# TG O-52:2

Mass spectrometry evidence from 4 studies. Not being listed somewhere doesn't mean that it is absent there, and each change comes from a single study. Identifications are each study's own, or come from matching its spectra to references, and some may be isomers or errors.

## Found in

• blood plasma (Homo sapiens)	2 studies
• monocyte-derived macrophages (Homo sapiens with Mycobacterium tuberculosis)	1 study
• ovary (Mytilus edulis)	1 study
• testis (Mytilus edulis)	1 study

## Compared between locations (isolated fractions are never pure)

• Mytilus edulis; ovary vs testis: 5.7× higher (n=43)